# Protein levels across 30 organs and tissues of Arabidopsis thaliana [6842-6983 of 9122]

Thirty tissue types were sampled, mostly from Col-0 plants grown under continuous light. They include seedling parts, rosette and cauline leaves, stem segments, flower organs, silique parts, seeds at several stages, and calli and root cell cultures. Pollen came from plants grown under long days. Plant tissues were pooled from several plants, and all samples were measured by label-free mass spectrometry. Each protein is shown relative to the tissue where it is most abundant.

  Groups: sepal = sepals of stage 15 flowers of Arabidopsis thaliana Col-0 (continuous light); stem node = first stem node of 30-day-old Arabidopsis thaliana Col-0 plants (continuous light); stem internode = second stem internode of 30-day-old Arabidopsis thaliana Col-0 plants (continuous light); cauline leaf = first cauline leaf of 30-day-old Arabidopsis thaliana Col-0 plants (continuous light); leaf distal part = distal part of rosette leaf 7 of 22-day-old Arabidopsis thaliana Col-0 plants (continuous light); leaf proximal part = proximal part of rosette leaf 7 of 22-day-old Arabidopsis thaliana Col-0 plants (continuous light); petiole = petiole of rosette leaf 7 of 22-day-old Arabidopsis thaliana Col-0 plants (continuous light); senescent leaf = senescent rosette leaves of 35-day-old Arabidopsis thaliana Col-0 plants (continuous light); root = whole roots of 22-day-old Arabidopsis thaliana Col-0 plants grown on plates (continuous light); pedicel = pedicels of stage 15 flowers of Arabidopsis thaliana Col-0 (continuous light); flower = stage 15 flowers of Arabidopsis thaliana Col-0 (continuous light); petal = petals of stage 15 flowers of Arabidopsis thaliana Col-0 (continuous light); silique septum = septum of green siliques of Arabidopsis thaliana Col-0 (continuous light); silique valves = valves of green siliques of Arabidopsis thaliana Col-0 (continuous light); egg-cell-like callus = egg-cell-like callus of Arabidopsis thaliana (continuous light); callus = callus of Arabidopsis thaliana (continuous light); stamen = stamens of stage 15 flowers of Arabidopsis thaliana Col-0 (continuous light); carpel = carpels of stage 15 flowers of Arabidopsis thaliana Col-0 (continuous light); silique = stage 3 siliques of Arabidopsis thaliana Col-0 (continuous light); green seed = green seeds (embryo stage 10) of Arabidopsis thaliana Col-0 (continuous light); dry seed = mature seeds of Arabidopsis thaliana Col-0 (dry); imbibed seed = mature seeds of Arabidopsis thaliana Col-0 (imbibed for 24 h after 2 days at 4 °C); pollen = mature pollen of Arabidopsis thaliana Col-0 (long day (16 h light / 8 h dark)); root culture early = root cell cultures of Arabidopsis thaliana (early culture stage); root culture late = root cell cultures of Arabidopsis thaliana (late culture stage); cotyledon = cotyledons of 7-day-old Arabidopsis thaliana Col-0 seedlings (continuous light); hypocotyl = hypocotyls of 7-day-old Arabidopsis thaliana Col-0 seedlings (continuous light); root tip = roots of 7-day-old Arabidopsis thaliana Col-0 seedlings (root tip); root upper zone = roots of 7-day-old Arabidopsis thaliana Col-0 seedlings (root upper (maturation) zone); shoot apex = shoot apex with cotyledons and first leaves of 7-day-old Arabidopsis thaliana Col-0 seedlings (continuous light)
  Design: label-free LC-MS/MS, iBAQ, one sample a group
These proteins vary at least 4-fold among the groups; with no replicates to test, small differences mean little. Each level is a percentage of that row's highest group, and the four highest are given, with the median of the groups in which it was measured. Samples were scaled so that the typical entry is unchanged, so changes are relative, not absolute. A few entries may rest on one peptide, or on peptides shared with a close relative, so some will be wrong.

  At2g34357 (ARM repeat superfamily protein) — root culture early (100), root culture late (26), callus (22), root tip (19), median of 30 (3)
  PER25 (Peroxidase 25) — stem node (100), stem internode (73), cauline leaf (37), root (15), median of 28 (3)
  At3g16040 ((thale cress) hypothetical protein) — pollen (100), flower (<1), stamen (<1), carpel (<1)
  JAR1 (Jasmonoyl--L-amino acid synthetase JAR1) — root tip (100), root upper zone (79), pedicel (73), egg-cell-like callus (58), median of 30 (27)
  NAA25 (N-terminal acetyltransferase B complex auxiliary subunit NAA25) — egg-cell-like callus (100), imbibed seed (93), pollen (85), green seed (40), median of 30 (25)
  AAP2 (Amino acid permease 2) — silique septum (100), stem node (15), petal (15), sepal (15), median of 23 (2)
  At4g27750 (ISI1) — root (100), root culture late (45), pollen (44), sepal (20), median of 29 (8)
  GSNAP (Gamma-soluble NSF attachment protein) — silique valves (100), pollen (100), silique septum (89), sepal (82), median of 30 (55)
  WDL4 (Protein WVD2-like 4) — stem internode (100), petiole (49), petal (47), cotyledon (45), median of 30 (22)
  LIG1 (DNA ligase 1) — root culture early (100), carpel (73), callus (66), egg-cell-like callus (61), median of 30 (27)
  RPL8B (Large ribosomal subunit protein uL2y) — pollen (100), stamen (15), green seed (3), root culture early (3), median of 10 (2)
  PA200 (Proteasome activator subunit 4) — root culture early (100), imbibed seed (96), root culture late (86), dry seed (83), median of 30 (37)
  AAE18 (Probable acyl-activating enzyme 18, peroxisomal) — green seed (100), imbibed seed (50), root upper zone (49), petal (38), median of 30 (8)
  At4g30780 (ATP-dependent DNA helicase) — pollen (100), stem node (26), root (24), root culture early (14), median of 30 (4)
  SLAH2 (S-type anion channel SLAH2) — leaf proximal part (100), cotyledon (38), leaf distal part (24), pedicel (16), median of 21 (8)
  At4g25680 (PPPDE domain-containing protein) — stem internode (100), petiole (69), stem node (68), pedicel (55), median of 30 (39)
  At4g17280 (Cytochrome b561 and DOMON domain-containing protein At4g17280) — green seed (100), root upper zone (90), root (83), root tip (50), median of 22 (8)
  PLP3B (Thioredoxin domain-containing protein PLP3B) — pollen (100), pedicel (57), root tip (49), silique (43), median of 30 (23)
  GDPD1 (Glycerophosphodiester phosphodiesterase GDPD1, chloroplastic) — egg-cell-like callus (100), callus (4), stamen (3), stem internode (3), median of 27 (1)
  ASY2 (Meiosis-specific protein ASY2) — egg-cell-like callus (100), root culture late (55), root culture early (24), callus (16), median of 30 (3)
  At3g29034 (Transmembrane protein) — root upper zone (100), root (92), root tip (65), senescent leaf (30), median of 15 (2)
  ALKBH10B (RNA demethylase ALKBH10B) — silique valves (100), root culture early (97), root tip (96), senescent leaf (74), median of 30 (22)
  At5g11890 (EMB3135) — petal (100), pedicel (85), petiole (68), silique septum (67), median of 30 (42)
  At1g49975 (AT1G49975 protein) — pedicel (100), sepal (87), silique valves (82), silique septum (74), median of 25 (20)
  RRA2 (Arabinosyltransferase RRA2) — pollen (100), green seed (58), dry seed (26), stamen (22), median of 30 (2)
  At4g13720 (Inosine triphosphate pyrophosphatase) — pedicel (100), egg-cell-like callus (98), dry seed (98), leaf proximal part (96), median of 30 (48)
  At1g04555 (Transmembrane protein) — callus (100), root culture late (51), cauline leaf (39), petal (34), median of 29 (6)
  AXY4 (Xyloglucan O-acetyltransferase 1) — petiole (100), carpel (82), petal (68), root tip (62), median of 26 (5)
  At3g62710 (Uncharacterized protein) — pollen (100), root upper zone (54), silique (48), root (42), median of 28 (9)
  HDA19 (Histone deacetylase 19) — callus (100), carpel (72), egg-cell-like callus (61), petal (61), median of 30 (38)
  CSLD3 (Cellulose synthase-like protein D3) — pollen (100), root tip (44), root upper zone (35), root culture early (34), median of 30 (13)
  AT2G01710 — dry seed (100), callus (47), egg-cell-like callus (29), silique (25), median of 29 (16)
  CPK12 (Calcium-dependent protein kinase 12) — egg-cell-like callus (100), carpel (70), root culture late (50), silique (40), median of 30 (20)
  AT1G29820 — root culture early (100), green seed (68), shoot apex (57), imbibed seed (46), median of 30 (5)
  ACBP5 (Acyl-CoA-binding domain-containing protein 5) — pollen (100), imbibed seed (25), green seed (22), dry seed (19), median of 30 (2)
  WAVH2 (Probable E3 ubiquitin-protein ligase WAVH2) — pollen (100), root (75), root culture early (63), callus (48), median of 30 (27)
  At4g04320 (Malonyl-CoA decarboxylase family protein) — imbibed seed (100), silique valves (86), stamen (74), egg-cell-like callus (71), median of 30 (39)
  S-RBP11 (Small RNA-binding protein 11, chloroplastic) — egg-cell-like callus (100), root culture early (92), leaf proximal part (46), root tip (42), median of 30 (16)
  EMB2769 — silique (100), carpel (100), dry seed (92), root culture late (83), median of 30 (44)
  BET12 (Bet1-like SNARE 1-2) — pollen (100), root culture late (51), egg-cell-like callus (35), imbibed seed (30), median of 30 (11)
  BPG2 (GTP-binding protein BRASSINAZOLE INSENSITIVE PALE GREEN 2, chloroplastic) — shoot apex (100), cotyledon (63), leaf distal part (38), cauline leaf (37), median of 30 (7)
  At3g44380 (Water stress and hypersensitive response domain-containing protein) — sepal (100), silique valves (89), cauline leaf (86), egg-cell-like callus (81), median of 30 (41)
  At2g44870 (Expressed protein) — leaf distal part (100), silique valves (90), leaf proximal part (76), cauline leaf (73), median of 30 (28)
  At5g09880 (Splicing factor-like protein) — root culture early (100), root culture late (76), egg-cell-like callus (60), pollen (45), median of 30 (27)
  LSH6 (Protein LIGHT-DEPENDENT SHORT HYPOCOTYLS 6) — petiole (100), stem node (82), hypocotyl (55), stem internode (47), median of 30 (10)
  At5g17190 (Endoplasmic reticulum transmembrane protein) — sepal (100), stem node (66), pollen (62), stamen (60), median of 29 (28)
  LTP7 (Non-specific lipid-transfer protein 7) — stem internode (100), stem node (74), pedicel (72), silique valves (22), median of 21 (12)
  At2g47850 (Zinc finger CCCH domain-containing protein 32) — silique septum (100), silique valves (88), egg-cell-like callus (88), stem node (78), median of 30 (45)
  PHT4;4 (Ascorbate transporter, chloroplastic) — pollen (100), cotyledon (68), shoot apex (44), leaf distal part (32), median of 30 (9)
  At1g28670 (GDSL esterase/lipase At1g28670) — cotyledon (100), shoot apex (65), leaf distal part (63), leaf proximal part (51), median of 27 (5)
  ADT5 (Arogenate dehydratase 5, chloroplastic) — root culture late (100), stem node (100), root tip (87), stem internode (85), median of 29 (9)
  At1g02190 (Protein CER1-like 1) — carpel (100), silique (45), flower (42), petal (25), median of 27 (1)
  At5g49110 (Fanconi anemia group I-like protein) — shoot apex (100), cauline leaf (70), leaf proximal part (69), pedicel (31), median of 30 (12)
  At5g13720 (Uncharacterized protein At5g13720) — sepal (100), cauline leaf (77), leaf proximal part (73), leaf distal part (47), median of 24 (16)
  CLPX3 (CLP protease regulatory subunit CLPX3, mitochondrial) — sepal (100), silique valves (96), stamen (79), silique septum (69), median of 30 (19)
  At2g16592 (Uncharacterized protein) — pollen (100), callus (16), stamen (5), cauline leaf (<1), median of 6 (<1)
  WAK1 (Wall-associated receptor kinase 1) — cauline leaf (100), leaf proximal part (83), leaf distal part (77), senescent leaf (64), median of 27 (4)
  At1g26761 (Arabinanase/levansucrase/invertase) — leaf distal part (100), cotyledon (72), leaf proximal part (72), shoot apex (48), median of 29 (9)
  CBSDUF2 (DUF21 domain-containing protein At4g14230) — senescent leaf (100), leaf proximal part (92), silique valves (80), silique septum (55), median of 30 (21)
  BLI (Protein BLISTER) — pollen (100), imbibed seed (39), green seed (35), stamen (26), median of 30 (13)
  ARC6 (Protein ACCUMULATION AND REPLICATION OF CHLOROPLASTS 6, chloroplastic) — cotyledon (100), shoot apex (74), leaf distal part (69), leaf proximal part (69), median of 30 (34)
  PMAT2 (Phenolic glucoside malonyltransferase 2) — cauline leaf (100), cotyledon (90), stem node (55), stem internode (47), median of 28 (22)
  FTSHI1 (Probable inactive ATP-dependent zinc metalloprotease FTSHI 1, chloroplastic) — cotyledon (100), shoot apex (89), leaf distal part (74), leaf proximal part (62), median of 30 (21)
  At4g07390 (Mannose-P-dolichol utilization defect 1 protein homolog 2) — sepal (100), root culture late (78), stamen (66), root (60), median of 30 (19)
  RBP47C' (Polyadenylate-binding protein RBP47C') — root culture early (100), root upper zone (38), root tip (35), egg-cell-like callus (29), median of 30 (10)
  LLG1 (GPI-anchored protein LLG1) — leaf distal part (100), silique septum (89), leaf proximal part (84), stem node (76), median of 29 (30)
  At5g53860 (Uncharacterized protein At5g53860) — cotyledon (100), shoot apex (98), leaf proximal part (54), leaf distal part (54), median of 30 (26)
  PGL4 (Probable 6-phosphogluconolactonase 4) — imbibed seed (100), dry seed (72), root tip (50), root (29), median of 20 (<1)
  CTU2 (Cytoplasmic tRNA 2-thiolation protein 2) — green seed (100), silique septum (66), root culture early (55), root tip (27), median of 30 (11)
  At5g11000 (DUF868 family protein) — hypocotyl (100), root (55), root upper zone (36), root tip (12), median of 23 (2)
  ABCG7 (ABC transporter G family member 7) — silique septum (100), cauline leaf (96), silique valves (95), green seed (58), median of 29 (36)
  At5g59460 (Scarecrow-like transcription factor 11 (SCL11)) — root culture early (100), root culture late (57), callus (42), carpel (39), median of 30 (15)
  FKBP20-1 (Peptidyl-prolyl cis-trans isomerase FKBP20-1) — pollen (100), callus (88), imbibed seed (77), egg-cell-like callus (61), median of 30 (28)
  CNX3 (Cyclic pyranopterin monophosphate synthase, mitochondrial) — pollen (100), senescent leaf (86), silique septum (78), leaf proximal part (55), median of 30 (26)
  GGP3 (Gamma-glutamyl peptidase 3) — stamen (100), petal (97), root tip (96), green seed (92), median of 30 (63)
  COBL2 (COBRA-like protein 2) — green seed (100), dry seed (32), imbibed seed (19), silique (18), median of 29 (5)
  AT5G54370 — root tip (100), callus (33), root upper zone (10), root (8), median of 18 (<1)
  CIPK9 (CBL-interacting serine/threonine-protein kinase 9) — pollen (100), senescent leaf (76), pedicel (42), leaf distal part (37), median of 28 (14)
  PER58 (Peroxidase 58) — carpel (100), flower (85), silique septum (46), senescent leaf (24), median of 11 (6)
  CYP86A2 (Cytochrome P450 86A2) — cotyledon (100), leaf distal part (61), shoot apex (55), leaf proximal part (48), median of 28 (5)
  CBP20 (Nuclear cap-binding protein subunit 2) — callus (100), root culture late (96), root upper zone (84), root culture early (73), median of 30 (39)
  At4g39880 (Large ribosomal subunit protein uL23m) — root culture early (100), carpel (73), root tip (66), callus (58), median of 30 (35)
  At1g47278 (IMS import disulfide relay-system CHCH-CHCH-like Cx9C domain-containing protein) — carpel (100), silique (51), pedicel (47), stem internode (36), median of 24 (13)
  HSP17.6 (17.6 kDa class II heat shock protein) — dry seed (100), imbibed seed (17), root culture early (3), pollen (2), median of 9 (1)
  RLP23 (Receptor like protein 23) — leaf proximal part (100), senescent leaf (62), cauline leaf (45), leaf distal part (35), median of 26 (<1)
  At2g40430 (Ribosome biogenesis protein NOP53) — root culture early (100), root tip (38), root culture late (36), egg-cell-like callus (21), median of 29 (4)
  CDR1 (Aspartic proteinase CDR1) — silique (100), carpel (83), flower (23), silique septum (14), median of 21 (1)
  At1g31550 (GDSL esterase/lipase At1g31550) — pedicel (100), petiole (89), flower (55), leaf distal part (51), median of 29 (20)
  At5g07870 (HXXXD-type acyl-transferase family protein) — root tip (100), root upper zone (50), root (26), hypocotyl (21), median of 29 (4)
  FUC1 (Alpha-L-fucosidase 1) — dry seed (100), silique valves (96), sepal (89), silique septum (70), median of 30 (36)
  At5g27410 (Branched-chain-amino-acid aminotransferase-like protein 2) — pollen (100), imbibed seed (93), hypocotyl (85), dry seed (62), median of 30 (23)
  GASA6 (Gibberellin-regulated protein 6) — pedicel (100), petal (64), sepal (40), silique (22), median of 17 (7)
  At1g75670 (DNA-directed RNA polymerase subunit) — root culture early (100), callus (51), root culture late (46), egg-cell-like callus (39), median of 26 (3)
  SWI2 (Switch 2) — pollen (100), carpel (2), leaf proximal part (2), stamen (1), median of 25 (<1)
  3BETAHSD/D1 (3beta-hydroxysteroid-dehydrogenase/decarboxylase isoform 1) — root upper zone (100), root culture early (86), root tip (77), root (76), median of 30 (24)
  RABG3B (Ras-related protein RABG3b) — senescent leaf (100), cauline leaf (64), leaf proximal part (62), cotyledon (61), median of 29 (17)
  At5g16930 (AAA+ ATPase domain-containing protein) — root culture early (100), root culture late (81), egg-cell-like callus (62), pollen (57), median of 30 (11)
  At3g12760 (Defective in cullin neddylation protein) — egg-cell-like callus (100), root culture late (67), root culture early (50), pedicel (43), median of 30 (23)
  UBN1 (Ubinuclein-1) — imbibed seed (100), petal (71), stamen (61), dry seed (29), median of 30 (3)
  PCO1 (Plant cysteine oxidase 1) — root culture late (100), root culture early (74), callus (67), egg-cell-like callus (21), median of 25 (2)
  OFUT1 (O-fucosyltransferase 1) — pollen (100), stamen (49), pedicel (38), petal (38), median of 30 (23)
  XI-K (Myosin-17) — silique valves (100), silique septum (90), stem internode (89), leaf proximal part (81), median of 30 (57)
  At3g11560 (Uncharacterized protein At3g11560) — cotyledon (100), shoot apex (91), cauline leaf (73), leaf distal part (65), median of 30 (23)
  ZRK2 (Non-functional pseudokinase ZRK2) — pollen (100), pedicel (6), senescent leaf (3), egg-cell-like callus (2), median of 14 (<1)
  At2g18990 (Thioredoxin domain-containing protein 9 homolog) — pollen (100), leaf proximal part (88), pedicel (84), root culture early (66), median of 30 (34)
  LARP6B (La-related protein 6B) — egg-cell-like callus (100), leaf proximal part (94), root upper zone (75), root tip (74), median of 30 (42)
  LRX2 (Leucine-rich repeat extensin-like protein 2) — root (100), silique valves (93), root tip (87), root upper zone (86), median of 26 (3)
  G6PD3 (Glucose-6-phosphate 1-dehydrogenase 3, chloroplastic) — root upper zone (100), root (98), root tip (76), root culture late (70), median of 28 (2)
  At5g40190 (RNA ligase/cyclic nucleotide phosphodiesterase family protein) — root culture late (100), root culture early (88), egg-cell-like callus (86), green seed (85), median of 30 (45)
  LTPG7 (Non-specific lipid transfer protein GPI-anchored 7) — imbibed seed (100), green seed (69), egg-cell-like callus (50), dry seed (46), median of 30 (16)
  At1g21010 ((thale cress) hypothetical protein) — egg-cell-like callus (100), root tip (48), cauline leaf (23), stem internode (16), median of 23 (2)
  At1g78210 (Uncharacterized protein At1g78210) — petal (100), carpel (49), sepal (40), silique (39), median of 28 (5)
  IGMT1 (Indole glucosinolate O-methyltransferase 1) — root (100), root upper zone (67), root tip (23), senescent leaf (22), median of 18 (2)
  GSTU9 (Glutathione S-transferase U9) — dry seed (100), imbibed seed (69), root (25), root tip (17), median of 12 (6)
  At1g10640 (Polygalacturonase) — petal (100), silique valves (91), sepal (88), silique septum (83), median of 28 (12)
  At4g35110 ((thale cress) hypothetical protein) — petal (100), stamen (61), flower (25), sepal (23), median of 28 (3)
  LYSA1 (Diaminopimelate decarboxylase 1, chloroplastic) — root culture late (100), egg-cell-like callus (93), shoot apex (80), leaf distal part (78), median of 30 (45)
  AT1G10300 — cauline leaf (100), shoot apex (58), silique valves (50), root culture early (20), median of 27 (8)
  At3g08947 (ARM repeat superfamily protein) — egg-cell-like callus (100), root culture late (81), root culture early (46), root tip (39), median of 30 (12)
  TBL39 (Protein trichome birefringence-like 39) — petal (100), root tip (89), egg-cell-like callus (88), root culture late (78), median of 28 (39)
  GPDHC1 (Glycerol-3-phosphate dehydrogenase [NAD(+)] GPDHC1, cytosolic) — petal (100), egg-cell-like callus (75), root culture early (57), stamen (51), median of 30 (14)
  At1g23600 (Expressed protein) — cauline leaf (100), cotyledon (90), silique valves (61), shoot apex (54), median of 15 (12)
  SF1 (Splicing factor-like protein 1) — root culture late (100), root culture early (94), callus (89), carpel (87), median of 30 (37)
  MCU2 (Calcium uniporter protein 2, mitochondrial) — pollen (100), egg-cell-like callus (58), stamen (40), cauline leaf (33), median of 30 (14)
  ABCG12 (ABC transporter G family member 12) — root culture early (100), leaf proximal part (97), cotyledon (91), leaf distal part (70), median of 30 (35)
  SLP2 (Shewanella-like protein phosphatase 2) — egg-cell-like callus (100), root culture early (97), root culture late (86), root tip (84), median of 30 (34)
  At1g78200 (Probable protein phosphatase 2C 17) — leaf proximal part (100), silique valves (91), sepal (55), cauline leaf (49), median of 30 (17)
  MAF5 (Protein MADS AFFECTING FLOWERING 5) — root upper zone (100), cotyledon (37), senescent leaf (36), imbibed seed (3), median of 7 (3)
  PYL2 (Abscisic acid receptor PYL2) — root culture early (100), root upper zone (76), callus (41), petal (36), median of 28 (12)
  At1g74150 (Galactose oxidase/kelch repeat superfamily protein) — pollen (100), stamen (18), root culture early (8), root culture late (6), median of 23 (<1)
  At3g54085 (At3g54082) — green seed (100), root culture early (15), imbibed seed (14), sepal (13), median of 25 (3)
  KIN13B (Kinesin-like protein KIN-13B) — root culture early (100), root upper zone (68), silique (66), carpel (64), median of 30 (40)
  At4g02725 (At4g02725) — cauline leaf (100), cotyledon (99), leaf distal part (72), shoot apex (61), median of 26 (12)
  AT5G22340 — cotyledon (100), leaf distal part (48), shoot apex (46), leaf proximal part (33), median of 26 (3)
  At5g42170/At5g42160 (GDSL esterase/lipase At5g42170) — pollen (100), stamen (32), leaf proximal part (10), cauline leaf (8), median of 20 (1)
  At2g18100 (Transmembrane/coiled-coil protein (DUF726)) — pollen (100), stamen (17), leaf distal part (17), petiole (11), median of 27 (2)
  At1g27150 (T7N9.21) — imbibed seed (100), dry seed (65), egg-cell-like callus (46), pollen (40), median of 30 (13)
  At5g57000 (Uncharacterized protein At5g57000) — pollen (100), stamen (37), green seed (36), stem internode (32), median of 30 (11)
  PHYB (Phytochrome B) — imbibed seed (100), callus (77), green seed (70), pedicel (67), median of 30 (36)
  MGD1 (Monogalactosyldiacylglycerol synthase 1, chloroplastic) — leaf proximal part (100), leaf distal part (97), cotyledon (95), cauline leaf (90), median of 30 (23)
  TPPG (Probable trehalose-phosphate phosphatase G) — root culture late (100), egg-cell-like callus (74), imbibed seed (31), root tip (29), median of 30 (7)
  At5g24880 (Chromo domain cec-like protein) — pollen (100), stamen (12), root culture early (7), flower (3), median of 13 (1)